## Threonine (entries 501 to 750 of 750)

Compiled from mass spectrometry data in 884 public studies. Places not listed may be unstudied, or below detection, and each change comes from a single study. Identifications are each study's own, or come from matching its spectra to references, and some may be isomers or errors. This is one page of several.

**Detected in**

- endometrium (Sus scrofa)  1 study
- colon contents (Sus scrofa)  1 study
- jejunum (Sus scrofa)  1 study
- placenta (Sus scrofa)  1 study
- milk (Sus scrofa)  1 study
- liver (Sus scrofa)  1 study
- longissimus dorsi muscle (Sus scrofa)  1 study
- jejunal contents (Sus scrofa)  1 study
- cultured cells (Synechococcus sp.)  1 study
- feces (Taeniopygia guttata)  1 study
- pupa (Telenomus remus)  1 study
- cultured cells (Thalassiosira sp.)  1 study
- larva (Thitarodes xiaojinensis)  1 study
- larva (Thitarodes xiaojinensis with Ophiocordyceps sinensis)  1 study
- feces (Trachemys scripta elegans)  1 study
- fruiting body (Tremella fuciformis)  1 study
- spike (Triticum aestivum)  1 study
- anther (Triticum aestivum with Fusarium graminearum)  1 study
- leaf (Triticum aestivum)  1 study
- leaf (Triticum aestivum with Zymoseptoria tritici)  1 study
- leaf (Undaria pinnatifida)  1 study
- berry (Vitis vinifera)  1 study
- cane (Vitis vinifera)  1 study
- wine (Vitis vinifera)  1 study
- leaf (Withania somnifera)  1 study
- leaf (Zea mays)  1 study
- salt marsh sediment (microbial community)  1 study
- grassland soil (microbial community)  1 study
- pasture forage (microbial community)  1 study
- forest soil (microbial community)  1 study
- aerobic granular sludge (microbial community)  1 study
- cultured cells (microbial community)  1 study
- hindgut (microbial community with Apis mellifera)  1 study
- rhizosphere (microbial community)  1 study
- rhizosphere soil (microbial community)  1 study
- agricultural soil (microbial community)  1 study
- compost (microbial community with Agaricus bisporus)  1 study
- rhizosphere (microbial community with Nicotiana tabacum)  1 study
- fermented soybean (microbial community with Glycine max)  1 study
- fermented vegetable (microbial community with Brassica napus with Allium chrysanthum)  1 study
- hot spring microbial mat (microbial community)  1 study
- supragingival dental plaque (microbial community with Homo sapiens)  1 study
- hindgut (microbial community with Bombus terrestris)  1 study
- rhizosphere soil (microbial community with Glycine max)  1 study

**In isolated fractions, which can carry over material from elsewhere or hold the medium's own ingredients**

- cultured cells, culture medium (Enterococcus faecalis)  2 studies
- cultured cells, culture medium (Enterococcus faecium)  2 studies
- cultured cells, culture medium (Saccharomyces cerevisiae)  2 studies
- root, root exudates (Achillea millefolium)  1 study
- cell suspension culture, soluble fraction (Arabidopsis thaliana)  1 study
- seedling, exudate (Arabidopsis thaliana)  1 study
- leaf surface, surface wash (Arabidopsis thaliana)  1 study
- cultured cells, culture medium (Aspergillus fumigatus)  1 study
- cultured cells, extracellular vesicles (Bacillus subtilis)  1 study
- cultured cells, culture medium (Bacillus subtilis)  1 study
- cultured cells, culture medium (Bifidobacterium longum)  1 study
- root apoplastic fluid, culture medium (Brassica rapa with Pseudomonas sp.)  1 study
- duodenum, mucus (Camelus bactrianus)  1 study
- jejunum, mucus (Camelus bactrianus)  1 study
- ileum, mucus (Camelus bactrianus)  1 study
- cultured cells, cell extract (Escherichia coli)  1 study
- cell lysate, cell extract (Escherichia coli)  1 study
- root, root exudates (Galium mollugo)  1 study
- seawater, dissolved metabolites (Gorgonia ventalina)  1 study
- PANC-1 cells, culture medium (Homo sapiens)  1 study
- urine, extracellular vesicles (Homo sapiens)  1 study
- blastocyst, culture medium (Homo sapiens)  1 study
- glioblastoma stem cells, culture medium (Homo sapiens)  1 study
- glioblastoma stem cells, culture medium (Homo sapiens with Rattus norvegicus)  1 study
- Caco-2 cells, culture medium (Homo sapiens)  1 study
- HepG2 cells, culture medium (Homo sapiens)  1 study
- HCE-T cells, culture medium (Homo sapiens)  1 study
- red blood cells, erythrocytes (Homo sapiens)  1 study
- HepaRG cells, culture medium (Homo sapiens)  1 study
- hepatocytes, culture medium (Homo sapiens)  1 study
- cultured cells, culture medium (Lacticaseibacillus rhamnosus)  1 study
- cultured cells, culture medium (Lactiplantibacillus plantarum)  1 study
- leaf surface, surface exudates (Lactuca sativa with Escherichia coli)  1 study
- bone marrow, blood plasma (Macaca mulatta with Plasmodium knowlesi)  1 study
- root exudate, culture medium (Medicago sativa)  1 study
- cultured cells, culture medium (Morganella morganii)  1 study
- bone marrow-derived macrophages, culture medium (Mus musculus)  1 study
- MSIE cells, culture medium (Mus musculus)  1 study
- mammary epithelial organoids, culture medium (Mus musculus)  1 study
- mammary gland, culture medium (Mus musculus)  1 study
- adipocytes differentiated from stromal vascular cells, culture medium (Mus musculus)  1 study
- root, root exudates (Musa acuminata)  1 study
- root, root exudates (Plantago lanceolata)  1 study
- cultured cells, culture medium (Proteus mirabilis)  1 study
- cultured cells, culture medium (Providencia stuartii)  1 study
- root, root exudate (Prunus persica)  1 study
- seawater, dissolved metabolites (Ramicrusta textilis)  1 study
- brain organoids, culture medium (Rattus norvegicus)  1 study
- cultured cells, culture medium (Rhizopus microsporus)  1 study
- cultured cells, culture medium (Trypanosoma congolense)  1 study
- culture medium (Trypanosoma congolense)  1 study
- seawater, dissolved fraction (microbial community)  1 study
- synthetic bacterial community culture, culture medium (microbial community)  1 study
- biological soil crust, soil water (microbial community)  1 study
- coral reef seawater, dissolved organic matter (microbial community)  1 study

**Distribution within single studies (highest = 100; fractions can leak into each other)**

- Capsicum annuum: pericarp 100, placenta 51, calyx 4, fruit stalk 3, down to seed 3

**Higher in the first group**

- anthers of Triticum aestivum plants at flowering; Fusarium graminearum co-culture 24 h vs 0 h: 4.3× (n=3)
- axenic amastigotes of Leishmania lainsoni EGFP clone vs promastigotes of Leishmania lainsoni EGFP clone; axenic amastigotes vs promastigotes, both in exponential phase: 2.4× (n=4)
- blood serum of male mice on a 60% high-fat diet; ApcMin/+ vs wild type, both on a high-fat diet: 3.5× (n=6)
- serum of C57BL/6 mice; cholecystectomy vs sham operation, 6 weeks after surgery: 2× (n=6)
- blood serum of Holstein dairy cattle; heifers vs growing heifers, both under normal conditions: 1.7× (n=6)
- brain tissue (cortex, hippocampus and thalamus) of male C57BL/6J mice; stroke ipsilateral vs sham, 1 day: 1.7× (n=6)
- myotubes differentiated in culture from mouse C2C12 myoblasts; 200 µM resveratrol (4 h) vs untreated: 1.7× (n=3)
- cecal contents of male C57BL/6J mice; high-fat diet vs normal chow, both under normal light/dark cycle: 1.8× (n=6)
- cecal contents of female C57BL/6N mice; DSS-induced colitis vs normal control: 8.1× (n=6)
- cells of the diatom Skeletonema costatum RCC75 from batch cultures; salinity 60 PSU vs 35 PSU (27 h osmotic stress vs control): 2.1× (n=4)
- colonies of Bacillus siamensis BT-9-1 grown on YM agar; saline-alkali stress (pH 8.5, 0.5% NaCl) vs normal medium: 2.3× (n=3)
- Candida albicans cells grown in YPD batch culture; 72 h vs 24 h after inoculation (after glucose depletion), ATG1-complemented strain: 2.2× (n=3)
- cells of Skeletonema marinoi RCC 75 cultures; 50 PSU vs 35 PSU salinity (24 h): 3.5× (n=5)
- methanol extracts of Escherichia coli BL21-derived expression strains grown in LB; IPTG plus PPDA vs no inducer, BL21(IL3) pET15b-eGFP: 2.2× (n=3)
- Staphylococcus aureus RN4220 cells grown 5 h in basic medium; micrococcin P1 plasmid pD4-19 vs plasmid-free: 1.9× (n=3)
- cultures of the diatom Thalassiosira pseudonana CCMP1335; saturating light vs low light, both cobalamin replete: 2.1× (n=3)
- Mesotaenium endlicherianum SAG 12.97 cells grown on solid medium; UV-B for 1 h vs control light at 1 h: 1.7× (n=3)
- Mesotaenium endlicherianum SAG 12.97 cells grown on solid medium; UV-B for 2 h vs control light at 2 h: 1.7× (n=3)
- cells of clinical Acinetobacter baumannii isolates grown in LB medium to OD600 1.0; low-virulent vs high-virulent clinical strains: 1.6× (n=10)
- embryos of developing Juglans mandshurica fruit; 50 vs 30 days after pollination: 11× (n=3)
- embryos of developing Juglans mandshurica fruit; 70 vs 30 days after pollination: 8× (n=3)
- embryos of developing Juglans mandshurica fruit; 90 vs 30 days after pollination: 4.3× (n=3)
- feces of adult C57BL/6J mice; DSS-induced colitis vs untreated control: 3.7× (n=8)
- feces of Gansu red deer (Cervus elaphus kansuensis); wild vs captive red deer: 5.6× (n=6)
- human feces; inflammatory bowel disease vs healthy controls: 2.7× (n=43)
- feces of female C57BL/6J mice; antibiotic treatment vs untreated: 2.3× (n=8)
- Huang Suan fermented vegetable made from young rapeseed pods and Allium chrysanthum; fermentation day 5 vs day 0: 2.7× (n=3)
- Huang Suan fermented vegetable made from young rapeseed pods and Allium chrysanthum; fermentation day 10 vs day 0: 2× (n=3)
- Huang Suan fermented vegetable made from young rapeseed pods and Allium chrysanthum; fermentation day 15 vs day 0: 2× (n=3)
- Huang Suan fermented vegetable made from young rapeseed pods and Allium chrysanthum; fermentation day 20 vs day 0: 1.9× (n=3)
- dehusked grain of Hassawi red rice (Oryza sativa); multiplex Hd2/Hd4/Hd5/GS3/GN1a/Sd1 mutant vs wild type: 2.1× (n=3)
- hippocampus of male C57BL/6J mice; Semen Cuscutae flavonoids 120 mg/kg daily vs saline, both under chronic unpredictable mild stress: 1.6× (n=6)
- top 5 mm of a hot spring chlorophototrophic microbial mat (Mushroom Spring, Yellowstone); late morning (11:00 h) vs predawn (03:00 h): 1.9× (n=3)
- rosette leaves of soil-grown Arabidopsis thaliana Col-0 plants; stepwise salt acclimation to 25 mM NaCl vs no salt: 2× (n=6)
- rosette leaves of soil-grown Arabidopsis thaliana Col-0 plants; stepwise salt acclimation to 75 mM NaCl vs no salt: 3.3× (n=6)
- rosette leaves of soil-grown Arabidopsis thaliana Col-0 plants; stepwise NaCl to 25 mM vs no added salt: 1.8× (n=5)
- rosette leaves of soil-grown Arabidopsis thaliana Col-0 plants; stepwise NaCl to 50 mM vs no added salt: 2.2× (n=5)
- rosette leaves of soil-grown Arabidopsis thaliana Col-0 plants; stepwise acclimation to 25 mM NaCl vs no added salt: 1.9× (n=6)
- rosette leaves of soil-grown Arabidopsis thaliana Col-0 plants; stepwise acclimation to 50 mM NaCl vs no added salt: 3.6× (n=6)
- rosette leaves of soil-grown Arabidopsis thaliana Col-0 plants; stepwise acclimation to 75 mM NaCl vs no added salt: 4× (n=6)
- third leaves of Triticum aestivum cv. Alixan plants; Zymoseptoria tritici inoculated vs mock-inoculated, 3 days after inoculation: 2× (n=9)
- leaves of 5-week-old Arabidopsis thaliana plants (Col-0 background); P. syringae DC3000 vs mock (72 h), cdk8 mutant: 2.3× (n=4)
- leaves of 5-week-old Arabidopsis thaliana plants (Col-0 background); med16 mutant vs wild type, both 72 h after P. syringae infection: 1.8× (n=4)
- leaves of 5-week-old Arabidopsis thaliana plants (Col-0 background); med25 mutant vs wild type, both 72 h after P. syringae infection: 1.6× (n=4)
- liver tissue of mice with MAFLD-associated hepatocellular carcinoma; intermittent fasting vs control: 1.7× (n=5)
- primary mammary epithelial cells of dairy cows (Bos taurus) expanded in culture; complete medium vs medium lacking essential amino acids (6 h): 1.9× (n=6)
- primary mammary epithelial cells of dairy cows (Bos taurus) expanded in culture; threonine added vs no essential amino acids (6 h): 2.9× (n=6)
- primary mammary epithelial cells of dairy cows expanded in culture; complete medium vs medium lacking all essential amino acids (6 h): 7.4× (n=6)
- ovaries of Solanum lycopersicum cv. Micro-Tom plants; pollinated vs unpollinated, 2 days after anthesis, wild type: 1.8× (n=6)
- ovaries of Solanum lycopersicum cv. Micro-Tom plants; procera mutant vs wild type, unpollinated, 4 days after anthesis: 1.5× (n=6)
- cultured Leishmania mexicana M379 promastigotes; amphotericin B-resistant line B vs parental wild type: 1.6× (n=4)
- cultured Leishmania mexicana M379 promastigotes; amphotericin B-resistant line D vs parental wild type: 1.7× (n=4)
- rhizomes of 4-year-old field-grown Paris polyphylla var. chinensis plants vs rhizomes of 4-year-old field-grown Paris polyphylla var. yunnanensis plants; Paris polyphylla var. chinensis vs var. yunnanensis: 11× (n=10)
- roots of potted hybrid aspen (Populus tremula × P. tremuloides) plants; prolonged 150 mM NaCl vs water, lhy-10 RNAi line: 3.1× (n=4)
- roots of potted hybrid aspen (Populus tremula × P. tremuloides) plants; prolonged 150 mM NaCl vs water, prr7-5 RNAi line: 4.6× (n=4)
- rumen fluid of lactating Holstein cows vs rumen fluid of Holstein growing heifers; lactating cows vs growing heifers, normal period: 1.7× (n=6)
- whole 11-day-old Arabidopsis thaliana seedlings grown on agar plates; 200 mM NaCl (24 h) vs no NaCl, wild type: 1.6× (n=3)
- whole 11-day-old Arabidopsis thaliana Col-0 seedlings grown on agar plates; heat 45 °C for 5 h vs unstressed control: 2.8× (n=3)
- whole 11-day-old Arabidopsis thaliana Col-0 seedlings grown on agar plates; primed heat (38 °C then 45 °C) vs unstressed control: 2.6× (n=3)
- shoots of Lotus burttii B303 plants; NaCl up to 150 mM vs no added salt: 2.2× (n=6)
- shoots of Lotus filicaulis plants; NaCl up to 150 mM vs no added salt: 1.8× (n=6)
- shoots of Lotus japonicus MG20 plants; NaCl up to 150 mM vs no added salt: 1.9× (n=6)
- shoots of Lotus tenuis var. La Esmeralda plants; NaCl up to 150 mM vs no added salt: 1.7× (n=6)
- shoots of Lotus uliginosus var. LE G27 plants; NaCl up to 150 mM vs no added salt: 1.8× (n=6)
- shoots of Lotus japonicus Gifu B-129 plants; gradual NaCl stress up to 150 mM vs control: 1.7× (n=6)
- shoots of Lotus japonicus MG-20 plants; gradual NaCl stress up to 150 mM vs control: 2× (n=6)
- shoots of Lotus burttii B303 plants; gradual NaCl up to 150 mM vs no added salt: 1.5× (n=6)
- shoots of Lotus filicaulis plants; gradual NaCl up to 150 mM vs no added salt: 1.6× (n=6)
- shoots of Lotus japonicus MG-20 plants; gradual NaCl up to 150 mM vs no added salt: 2.4× (n=6)
- shoots of 28-day-old soil-grown Lotus japonicus Gifu plants; stepwise NaCl to 50 mM vs no salt: 1.7× (n=7)
- shoots of 28-day-old soil-grown Lotus japonicus Gifu plants; stepwise NaCl to 100 mM vs no salt: 1.8× (n=7)
- shoots of 28-day-old soil-grown Lotus japonicus Gifu plants; stepwise NaCl to 150 mM vs no salt: 2.4× (n=7)
- shoots of 28-day-old soil-grown Lotus japonicus Gifu plants; 50 mM NaCl from germination vs no salt: 2.6× (n=7)
- shoots of 28-day-old soil-grown Lotus japonicus Gifu plants; gradual acclimation to 50 mM NaCl vs no salt: 2.1× (n=7)
- shoots of 28-day-old soil-grown Lotus japonicus Gifu plants; gradual acclimation to 100 mM NaCl vs no salt: 1.8× (n=7)
- shoots of 28-day-old soil-grown Lotus japonicus Gifu plants; gradual acclimation to 150 mM NaCl vs no salt: 1.6× (n=7)
- shoots of 28-day-old soil-grown Lotus japonicus Gifu plants; 25 mM NaCl from germination vs no salt: 1.5× (n=6); this study has 2 more such comparisons
- shoots of soil-grown Lotus japonicus Gifu plants at 28 days; 50 mM NaCl from day 8 vs no salt: 2.4× (n=6)
- shoots of soil-grown Lotus japonicus Gifu plants at 28 days; NaCl stepwise to 100 mM vs no salt: 2.5× (n=6)
- shoots of soil-grown Lotus japonicus Gifu plants at 28 days; NaCl stepwise to 150 mM vs no salt: 2.9× (n=6)
- shoots of soil-grown Lotus japonicus Gifu plants at 28 days; 25 mM NaCl from germination vs no salt: 1.7× (n=5)
- shoots of soil-grown Lotus japonicus Gifu plants at 28 days; 50 mM NaCl from germination vs no salt: 1.6× (n=6)
- treated spikelets with rachis from flowering ears of Triticum aestivum; deoxynivalenol vs water mock at 24 h, cultivar Remus: 1.9× (n=5)
- treated spikelets with rachis from flowering ears of Triticum aestivum; deoxynivalenol vs water mock at 48 h, cultivar Remus: 1.9× (n=5)
- treated spikelets with rachis from flowering ears of Triticum aestivum; deoxynivalenol vs water mock at 12 h, parent line CM: 1.5× (n=5)
- treated spikelets with rachis from flowering ears of Triticum aestivum; deoxynivalenol vs water mock at 24 h, parent line CM: 1.5× (n=5); this study has 4 more such comparisons
- taproots of greenhouse-grown sugarbeet (Beta vulgaris) plants; 120 d storage at 12 °C vs at harvest: 1.7× (n=6)
- tubers of greenhouse-grown diploid potato lines; CE3130 scion vs CE3027 scion, both on CE3027 rootstock: 1.6× (n=5)
- whole plants of Lemna paucicostata (Lemna aequinoctialis) grown in liquid half-strength MS medium; 1 µM coronatine from day 0 vs untreated, harvested on day 27: 1.6× (n=4)
- whole plants of Lemna paucicostata (Lemna aequinoctialis) grown in liquid half-strength MS medium; 1 µM coronatine from day 23 vs untreated, harvested on day 27: 1.8× (n=4)
- whole plants of Lemna paucicostata (Lemna aequinoctialis) grown in liquid half-strength MS medium; 1 µM coronatine from day 0 vs untreated, harvested on day 32: 1.6× (n=4)

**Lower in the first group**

- axenic amastigotes of Leishmania lainsoni EGFP clone; stationary phase vs exponential phase, axenic amastigotes: 2.2× (n=4)
- EDTA blood plasma of adults; transplant recipients without GvHD (day 90) vs healthy sibling donors: 1.6× (n=31)
- blood serum of male C57BL/6 mice; A. muciniphila and L. johnsonii extracellular vesicles vs none, both with ochratoxin A: 1.7× (n=6)
- blood serum of adult male C57BL/6J mice; high-fat diet vs standard diet, wild type: 1.6× (n=4)
- blood serum of adult male C57BL/6J mice; high-fat diet vs standard diet, NQO1 transgenic: 1.5× (n=5)
- cecal contents of female C57BL/6N mice; Lactobacillus xujianguonis HT111-2 vs no treatment, both with DSS colitis: 3.8× (n=6)
- cecal contents of female C57BL/6N mice; Lactobacillus xujianguonis 06-2 vs no treatment, both with DSS colitis: 2.4× (n=6)
- cecal content of 7-week-old female C57BL/6 mice; Envigo (hyperparasitemia-susceptible) vs Jackson (resistant) vendor mice: 1.5× (n=6)
- Chlamydomonas reinhardtii cells; 14-day nutrient starvation vs 24 h growth, vip1-1 mutant: 1.5× (n=5)
- Chlamydomonas reinhardtii cells; vip1-1 mutant vs wild type, both after 14-day nutrient starvation: 1.8× (n=5)
- brain heart infusion broth culture medium of Fusobacterium mortiferum ATCC 25557; broth after Fusobacterium mortiferum growth vs uninoculated broth: 4.3× (n=4)
- Candida glabrata cells cultured in DMEM for 3 h; ASN2 deletion vs wild type: 1.8× (n=6)
- Candida albicans cells grown in YPD batch culture; atg1Δ vs ATG1-complemented, 48 h after inoculation: 2.6× (n=3)
- Candida albicans cells grown in YPD batch culture; atg1Δ vs ATG1-complemented, 72 h after inoculation: 4.5× (n=3)
- cells of the clinical Escherichia coli isolate B36; pooled human serum vs RPMI medium (2 h): 2.5× (n=6)
- cells of the clinical Escherichia coli isolate MS14386; pooled human serum vs RPMI medium (2 h): 2× (n=6)
- cells of Streptococcus pyogenes strain HKU419 (M1T1); pooled human serum vs RPMI 1640 medium: 5× (n=6)
- cells of Streptococcus pyogenes strain 5448 (M1T1); pooled human serum vs RPMI 1640 medium: 3.2× (n=6)
- cells of Streptococcus pyogenes strain PS006 (M28); pooled human serum vs RPMI 1640 medium: 5× (n=6)
- cells of Streptococcus pyogenes strain PS003 (M77); pooled human serum vs RPMI 1640 medium: 3.6× (n=6)
- Staphylococcus aureus RN4220 cells grown 5 h in basic medium; adapted citZ mutant vs initial transformant, both carrying pD4-19: 2.9× (n=3)
- cultures of the diatom Thalassiosira pseudonana CCMP1335; cobalamin limitation vs cobalamin replete, both under saturating light: 1.5× (n=3)
- Saccharomyces cerevisiae FY1679 cells from chemostat cultures; growth rate 0.2/h vs 0.1/h, both phosphate-limited: 2× (n=3)
- definitive endoderm cells differentiated from human pluripotent stem cells vs human pluripotent stem cells; definitive endoderm vs pluripotent stem cells, wild type: 2.4× (n=8)
- feces of mice; cefoperazone in drinking water vs clean water: 7.4× (n=5)
- colonic feces of Sprague-Dawley rats; podophyllotoxin vs control: 3× (n=7)
- feces of adult C57BL/6J mice; preventive D-lactate-free probiotic vs none, both with DSS colitis: 2.2× (n=10)
- feces of adult C57BL/6J mice; therapeutic D-lactate-free probiotic vs none, both with DSS colitis: 2.8× (n=10)
- feces of gnotobiotic C57BL/6J mice; bacterial colonization vs germ-free, at 9 weeks: 2.4× (n=4)
- feces of gnotobiotic C57BL/6J mice; bacteria plus yeast colonization vs germ-free, at 9 weeks: 2.4× (n=4)
- feces of Collaborative Cross mice; 8 weeks after transfer to LBNL (LBNL chow) vs at UNC (UNC chow): 2.1× (n=48)
- heads of adult male Drosophila melanogaster (w1118CS); high sugar diet (7 days) vs control diet, both refed with glucose: 2× (n=5)
- human HepG2 hepatocellular carcinoma cells; 2.5 mM metformin vs untreated (24 h), both in 5 mM glucose: 2.2× (n=6)
- human HepG2 hepatocellular carcinoma cells; 2.5 mM metformin vs untreated (48 h), both in 5 mM glucose: 4.2× (n=6)
- intestinal contents of largemouth bass (Micropterus salmoides); dietary Cetobacterium somerae LY-01 vs none, both on a high-fat diet: 1.7× (n=6)
- kidney of adult male C57BL/6 mice; unilateral ischemia-reperfusion vs sham surgery (day 10): 1.6× (n=4)
- left kidneys of male C57BL/6J mice; unilateral ureteral obstruction (14 days) vs sham, proximal tubule Insig1 knockout: 1.5× (n=5)
- leaves of field-grown Nicotiana tabacum cv. K326 plants; 40 vs 20 days after topping, field site LF: 3× (n=3)
- leaves of field-grown rice during grain filling; elevated temperature vs ambient, 30 days after flowering: 1.5× (n=6)
- leaves of Zea mays B73 seedlings; 48 h re-watering vs 96 h PEG-6000 osmotic stress: 2.2× (n=3)
- leaves of field-grown Vitis vinifera 'Malvasia Fina' vines; esca scorched leaves vs healthy vines: 1.6× (n=6)
- leaves of field-grown Vitis vinifera 'Malvasia Fina' vines; esca scorched vs chlorotic leaves: 1.7× (n=6)
- youngest fully developed leaves of pea (Pisum sativum cv. Finale) plants grown under phosphate deficiency; 56 days (pod filling) vs 42 days (flowering), uninoculated: 7.1× (n=6)
- liver of male C57BL/6J mice; carbon tetrachloride-induced acute liver injury vs olive oil control: 1.7× (n=7)
- polar metabolite extracts of mouse RAW 264.7 macrophage cells; LPS (100 ng/ml, 24 h) vs untreated: 1.8× (n=3)
- roots of Paeonia lactiflora (white peony) plants; fourth vs first sampling (60 days later), monocropping: 4× (n=3)
- roots of Paeonia lactiflora (white peony) plants; fourth vs first sampling (60 days later), tea intercropping: 2.1× (n=3)
- developing grains of Sorghum bicolor 32 days after flowering; glutinous cultivar GJH1 vs non-glutinous cultivar BTx623: 1.8× (n=3)
- developing grains of field-grown rice (Oryza sativa); 14 vs 7 days after flowering, cultivar 9311: 10× (n=4)
- skin biopsies from the lower leg of older human adults; acute wound edge day 1 vs unwounded skin: 1.6× (n=13)
- skin biopsies from the lower leg of older human adults; acute wound edge day 7 vs unwounded skin: 2.3× (n=13)
- skin biopsies from the lower leg of older human adults; chronic venous ulcer edge vs unwounded skin: 2.1× (n=9)
- tubers of greenhouse-grown diploid potato lines; late-maturing CE3027 vs early-maturing CE3130, both not grafted: 1.7× (n=5)
- tubers of greenhouse-grown diploid potato lines; CE3027 scion vs CE3130 scion, both on CE3130 rootstock: 2.2× (n=5)

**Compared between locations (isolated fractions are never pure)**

- Capsicum annuum; calyx vs pericarp: 28× lower (n=3)
- Mus musculus; colonic vs duodenal contents, control mice: 2.1× lower (n=6)
- Camelus bactrianus mucus; ileal vs duodenal Peyer's patches: 2.3× higher (n=6)
- Capsicum annuum; placenta vs pericarp: 2.2× lower (n=3)
- Capsicum annuum; seed vs pericarp: 36× lower (n=3)